5-O-Feruloylquinic acid

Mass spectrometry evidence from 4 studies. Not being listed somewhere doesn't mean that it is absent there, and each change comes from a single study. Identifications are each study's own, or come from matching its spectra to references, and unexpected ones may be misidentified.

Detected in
- leaf (Ageratum conyzoides)	1 study
- leaf (Aldama filifolia)	1 study
- leaf (Aldama robusta)	1 study
- leaf (Anteremanthus hatschbachii)	1 study
- leaf (Arnica montana)	1 study
- leaf (Baccharis albilanosa)	1 study
- leaf (Baccharis glaziovii)	1 study
- leaf (Baccharis organensis)	1 study
- leaf (Calea cuneifolia)	1 study
- leaf (Chronopappus bifrons)	1 study
- leaf (Chuquiraga spinosa)	1 study
- leaf (Dasyphyllum brasiliense)	1 study
- leaf (Eremanthus capitatus)	1 study
- leaf (Heterocoma gracilis)	1 study
- leaf (Lychnophora salicifolia)	1 study
- leaf (Lychnophora santosii)	1 study
- bud (Lycium barbarum)	1 study
- leaf (Matricaria chamomilla)	1 study
- leaf (Paralychnophora atkinsiae)	1 study
- shoot (Secale cereale)	1 study
- leaf (Vernonanthura beyrichii)	1 study
- flower (Vitex negundo)	1 study
- stem (Vitex negundo)	1 study
- leaf (Vitex negundo)	1 study

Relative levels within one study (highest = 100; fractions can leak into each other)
- Vitex negundo: stem 100, leaf 94, flower 13

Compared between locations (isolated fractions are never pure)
- Vitex negundo | flower vs stem | 7× lower (n=3)
- Vitex negundo | flower vs leaf | 5.7× lower (n=3)